Neutral lipids detected in human SH-SY5Y neuroblastoma cells by reverse-phase LC-MS

SH-SY5Y is a human neuroblastoma cell line widely used as a model of neurons. Here, control cells and cells lacking SPTSSA were cultured for 48 hours. SPTSSA is a small subunit of serine palmitoyltransferase, the enzyme that makes the sphingoid bases underlying all sphingolipids. Lipids were extracted with methyl tert-butyl ether and analysed by reverse-phase LC-MS in positive ion mode; the list pools both cell types.

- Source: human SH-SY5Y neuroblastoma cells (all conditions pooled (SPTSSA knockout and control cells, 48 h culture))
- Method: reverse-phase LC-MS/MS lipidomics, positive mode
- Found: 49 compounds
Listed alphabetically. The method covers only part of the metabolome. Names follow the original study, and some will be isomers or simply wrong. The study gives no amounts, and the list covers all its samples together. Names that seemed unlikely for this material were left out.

- CE 16:0
- CE 18:1
- CE 20:1
- CE 20:2
- CE 20:3
- CE 20:4
- CE 20:5
- CE 22:5
- CE 22:6
- Coenzyme Q10
- DG 16:0_18:1
- DG 16:1_18:1
- DG 18:0_18:1
- DG 18:1_18:1
- TG 46:2
- TG 48:2
- TG 50:3
- TG 50:4
- TG 51:2
- TG 52:1
- TG 52:2
- TG 52:3
- TG 52:4
- TG 52:5
- TG 52:6
- TG 53:2
- TG 53:3
- TG 54:1
- TG 54:2
- TG 54:3
- TG 54:4
- TG 54:5
- TG 54:6
- TG 54:7
- TG 56:2
- TG 56:3
- TG 56:4
- TG 56:5
- TG 56:6
- TG 56:7
- TG 56:8
- TG 58:4
- TG 58:5
- TG 58:6
- TG 58:7
- TG 58:8
- TG 58:9
- TG 60:7
- TG 60:9

The list holds storage and neutral lipids: cholesteryl esters, diacylglycerols and a long series of triacylglycerols, plus coenzyme Q10, a lipid-soluble carrier of the mitochondrial electron transport chain. Triacylglycerols are named by total carbons and double bonds, so the individual fatty acyl chains are not resolved. The cholesteryl esters include polyunsaturated species such as 20:4, 20:5, 22:5 and 22:6.